**Alanyl-glutamyl-meso-diaminopimelic acid**

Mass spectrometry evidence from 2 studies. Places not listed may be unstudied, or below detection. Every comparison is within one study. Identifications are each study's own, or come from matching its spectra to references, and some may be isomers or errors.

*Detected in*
supragingival dental plaque (microbial community with Homo sapiens) | 1 study

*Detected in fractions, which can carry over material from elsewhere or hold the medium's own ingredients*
cultured cells, culture medium (Enterococcus faecalis) | 1 study
cultured cells, culture medium (Morganella morganii) | 1 study
cultured cells, culture medium (Proteus mirabilis) | 1 study
cultured cells, culture medium (Providencia stuartii) | 1 study